**Gly-Asp**

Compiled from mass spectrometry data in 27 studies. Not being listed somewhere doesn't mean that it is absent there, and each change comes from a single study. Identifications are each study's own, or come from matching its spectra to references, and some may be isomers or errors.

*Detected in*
  liver (Mus musculus) — 4 studies
  feces (Mus musculus) — 2 studies
  intestinal contents (Acrossocheilus fasciatus) — 1 study
  antler tip mesenchyme (Cervus nippon) — 1 study
  liver (Eleutheronema tetradactylum) — 1 study
  jejunal contents (Gallus gallus) — 1 study
  cultured cells (Hannaella zeae) — 1 study
  blood serum (Homo sapiens) — 1 study
  A549 cells (Homo sapiens) — 1 study
  feces (Homo sapiens) — 1 study
  saliva (Homo sapiens) — 1 study
  semen (Homo sapiens) — 1 study
  4T1 tumor (Mus musculus) — 1 study
  blood plasma (Mus musculus) — 1 study
  heart (Mus musculus) — 1 study
  intestinal contents (Mus musculus) — 1 study
  intestinal contents (Mus musculus with Escherichia coli) — 1 study
  stomach (Mus musculus) — 1 study
  colon contents (Mus musculus) — 1 study
  longissimus dorsi muscle (Ovis aries) — 1 study
  fruiting body (Pleurotus geesteranus) — 1 study
  colon (Rattus norvegicus) — 1 study
  cultured cells (Saccharomyces cerevisiae) — 1 study

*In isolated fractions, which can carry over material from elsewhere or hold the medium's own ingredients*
  cell suspension culture, soluble fraction (Arabidopsis thaliana) — 1 study

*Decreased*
  Newcastle disease virus infection (MOI 3, 24 h) vs mock [human A549 lung carcinoma cells]: 2.3× (n=5)